== Escherichia coli BW25113 metabolites after three days in stationary phase versus exponential growth on glucose ==

E. coli K-12 strain BW25113 was grown in M9 minimal medium with glucose and sampled either during exponential growth or 72 hours into stationary phase, long after the carbon source was exhausted. Prolonged starvation drives turnover of cellular components such as RNA. Primary metabolites were quantified by targeted LC-MS/MS against a uniformly 13C-labelled E. coli extract.

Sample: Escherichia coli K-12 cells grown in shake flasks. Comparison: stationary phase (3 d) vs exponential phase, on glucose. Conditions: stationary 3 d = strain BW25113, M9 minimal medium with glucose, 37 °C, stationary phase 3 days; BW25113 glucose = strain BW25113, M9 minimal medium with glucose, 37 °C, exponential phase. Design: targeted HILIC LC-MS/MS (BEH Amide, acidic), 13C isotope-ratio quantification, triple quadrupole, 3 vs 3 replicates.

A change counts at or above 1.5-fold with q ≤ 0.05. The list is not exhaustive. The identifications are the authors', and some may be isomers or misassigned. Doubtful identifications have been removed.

Of 67 compounds tested, 28 were higher and 27 lower in “stationary 3 d” than in “BW25113 glucose”.

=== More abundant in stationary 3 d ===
GMP | 230x
AMP | 150x
Guanosine | 130x
N-(2,3-Dihydroxybenzoyl)serine | 96x
Cytidine | 64x
UMP | 61x
Valine | 46x
2-Isopropylmalic acid | 45x
N2-Succinylarginine | 45x
CMP | 33x
Uracil | 32x
Coenzyme A | 23x
cAMP | 18x
IMP | 16x
Isopropylmaleic acid | 11x
Shikimate 3-phosphate | 11x
Tyrosine | 10x
IDP | 5.6x
Citric acid | 4.7x
ADP | 4.6x
UDP | 4.1x
S-Adenosylmethionine | 3.9x
Phosphoenolpyruvic acid | 3.6x
Fructose 1,6-bisphosphate | 3.5x
NAD+ | 3.2x
4-Hydroxybenzoic acid | 2.6x
Pyridoxamine 5'-phosphate | 2.5x
GDP | 1.8x

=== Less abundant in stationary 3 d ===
Glutathione disulfide | 160x
Nicotinic acid mononucleotide | 33x
N-Acetylmuramic acid | 30x
Hexose phosphate | 28x
Phosphoserine | 22x
Acetyl-CoA | 22x
5-Carboxyamino-1-(5-phospho-D-ribosyl)imidazole | 22x
CTP | 17x
S-Adenosylhomocysteine | 15x
GTP | 15x
Propionyl-CoA | 14x
ATP | 13x
UTP | 11x
Succinyl-CoA | 11x
N-Acetylornithine | 9.6x
O-Acetylserine | 9.1x
O-Succinylhomoserine | 8.8x
AICAR | 8.8x
Acetylphosphate | 8.5x
5-Methyltetrahydrofolic acid | 5.9x
NADPH | 5.1x
7,8-Dihydroneopterin | 4.5x
Argininosuccinic acid | 4.1x
3-Carboxy-4-methyl-2-oxopentanoic acid | 3.4x
Adenylosuccinic acid | 2x
NADH | 1.9x
Dihydroxyacetone phosphate | 1.6x

Nucleoside monophosphates and nucleosides accumulate strongly (GMP 228x, AMP 148x, guanosine 127x, cytidine 64x). The corresponding triphosphates fall (CTP 16.9x, GTP 14.6x, ATP 13x, UTP 11.3x), consistent with RNA breakdown and low energy charge. Glutathione disulfide drops 159x.